## Polar metabolites in fasting human plasma of overweight women with prediabetes (HILIC LC-MS, positive mode)

Plasma was collected after an overnight fast from overweight women with prediabetes, as the baseline before a water control drink in a whey protein trial. Polar metabolites were separated by hydrophilic interaction chromatography and detected by high-resolution mass spectrometry in positive ion mode.

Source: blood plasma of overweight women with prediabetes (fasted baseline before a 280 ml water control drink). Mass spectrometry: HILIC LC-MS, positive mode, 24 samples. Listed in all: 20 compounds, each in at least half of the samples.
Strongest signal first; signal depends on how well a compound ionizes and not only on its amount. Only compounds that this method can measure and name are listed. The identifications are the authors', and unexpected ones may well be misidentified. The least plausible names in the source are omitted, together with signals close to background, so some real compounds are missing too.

| rank | name |
| --- | --- |
| 1 | Leucine |
| 2 | Isoleucine |
| 3 | Phenylalanine |
| 4 | Tryptophan |
| 5 | Arginine |
| 6 | Lysine |
| 7 | Serine |
| 8 | Citrulline |
| 9 | Tyrosine |
| 10 | Histidine |
| 11 | Asparagine |
| 12 | Ornithine |
| 13 | Methionine sulfoxide |
| 14 | Methionine |
| 15 | Glycine |
| 16 | Cytosine |
| 17 | 2-Aminoadipic acid |
| 18 | N6-Methyllysine |
| 19 | Imidazolelactic acid |
| 20 | Uric acid |

In positive mode the named signals are dominated by amino acids, led by leucine, isoleucine and phenylalanine. Urea-cycle intermediates such as arginine, citrulline and ornithine are also detected. How strongly a compound responds in electrospray varies, so the ranking reflects detectability as well as amount.